Triterpenoid glycosides annotated in bitter melon (Momordica charantia) seed extracts

Seeds of bitter melon, a cucurbit used in Chinese folk medicine for diabetes, were bought from seed companies across China as lots of many varieties, ground, and extracted with aqueous ethanol. The extracts were profiled by liquid chromatography–mass spectrometry in negative ion mode. Compounds were identified by matching isolated reference saponins or annotated through spectral similarity networks. Cucurbitane triterpenoids are the compound class most associated with the plant's reported effects on blood sugar and energy expenditure.

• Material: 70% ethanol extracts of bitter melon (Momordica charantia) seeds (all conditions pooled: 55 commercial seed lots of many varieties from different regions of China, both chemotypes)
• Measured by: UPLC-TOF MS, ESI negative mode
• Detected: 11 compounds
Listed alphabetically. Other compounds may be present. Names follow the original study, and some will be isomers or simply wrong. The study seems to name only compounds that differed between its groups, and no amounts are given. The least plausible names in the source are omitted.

• (3beta,9beta,10alpha,22E,24R)-24,25-Dihydroxy-4,4,9,14-tetramethyl-19-norcholesta-5,22-dien-3-yl 6-O-beta-D-glucopyranosyl-beta-D-glucopyranoside
• 23(R),24(S),25-Trihydroxycucurbit-5-ene 3-O-{[beta-glucopyranosyl(1->6)]-O-beta-glucopyranosyl}-25-O-beta-glucopyranoside
• Goyaglycoside H
• Goyasaponin I
• Goyasaponin II
• Kuguaglycoside E
• Momordicoside A
• Momordicoside B
• Momordicoside C
• Momordicoside S
• Momordicoside T

Every compound listed is a triterpenoid glycoside. The momordicosides, goyaglycoside and kuguaglycoside are built on the cucurbitane skeleton typical of bitter melon, while goyasaponins I and II are oleanane-type saponins. Two of the entries are cucurbitane glycosides known only by systematic names, which are cut short here.